== Citraconic acid ==

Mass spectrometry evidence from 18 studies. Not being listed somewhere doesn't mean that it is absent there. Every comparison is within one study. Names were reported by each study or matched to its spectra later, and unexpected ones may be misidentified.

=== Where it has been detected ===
* urine (Homo sapiens): 3 studies
* feces (Homo sapiens): 2 studies
* colon contents (Mus musculus): 2 studies
* liver (Mus musculus): 2 studies
* feces (Mus musculus): 2 studies
* blood serum (Homo sapiens): 1 study
* blood plasma (Homo sapiens): 1 study
* blood serum (Mus musculus): 1 study
* cecal content (Mus musculus): 1 study
* feces (Rattus norvegicus): 1 study
* grassland soil (microbial community): 1 study

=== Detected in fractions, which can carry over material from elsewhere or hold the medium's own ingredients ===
* fibroblasts, culture medium (Homo sapiens): 1 study

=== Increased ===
* podophyllotoxin vs control, in colonic feces of Sprague-Dawley rats: 2.8x (n=7)
* inflammatory bowel disease vs healthy controls, in human feces: 3.8x (n=43)

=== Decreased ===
* bacteria plus yeasts vs yeasts alone, at 4 weeks, in feces of gnotobiotic C57BL/6J mice: 3x (n=3)